## Stem phloem versus leaf metabolites in untreated Populus deltoides 'Shalinyang' trees

This comparison sets the stem phloem of unwounded poplar trees of the cultivar 'Shalinyang' against their leaves, both profiled by untargeted reverse-phase LC-MS in positive mode. Phloem is the sugar-conducting inner bark tissue that wood-boring beetles such as the Asian longhorned beetle feed on, while leaves are the main photosynthetic organ.

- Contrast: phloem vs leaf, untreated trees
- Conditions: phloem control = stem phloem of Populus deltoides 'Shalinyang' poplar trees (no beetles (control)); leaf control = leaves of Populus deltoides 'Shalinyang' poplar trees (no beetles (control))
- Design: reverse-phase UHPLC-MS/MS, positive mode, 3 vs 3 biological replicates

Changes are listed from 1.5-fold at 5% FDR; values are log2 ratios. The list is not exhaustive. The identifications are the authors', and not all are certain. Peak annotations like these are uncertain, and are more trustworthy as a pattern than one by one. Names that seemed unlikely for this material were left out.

Of 88 compounds tested, 7 were higher and 7 lower in “phloem control” than in “leaf control”.

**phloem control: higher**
compound,log2_fold_change,replicates_agreeing,q
Ala-Trp,+9.1,3/3,2e-05
Sinapic acid,+4.6,3/3,0.002
Tryptophan,+3.7,3/3,0.03
Leu-Glu,+3.2,3/3,0.03
Trp-Ser,+2.9,3/3,0.03
Syringic acid,+2.8,3/3,0.03
Ferulic acid,+2.7,3/3,0.03

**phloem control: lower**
molecule,log2_fold_change,replicates_agreeing,q
Spermidine,-5.0,3/3,0.0006
Cryptochlorogenic acid,-4.5,3/3,0.03
Nicotinamide,-3.8,3/3,0.02
Scopoletin,-3.7,3/3,0.03
LPC 18:3,-3.4,3/3,0.03
Coniferin,-2.2,3/3,0.03
MG 18:3,-1.8,3/3,0.03

Phloem is richer in the hydroxycinnamic and hydroxybenzoic acids sinapic, ferulic and syringic acid, and in tryptophan. Leaves hold more spermidine, cryptochlorogenic acid, nicotinamide and scopoletin, along with lipids carrying 18:3 chains, which fits the abundance of linolenic acid in chloroplast membranes. Phloem taken from the stem is likely to include neighbouring bark tissues.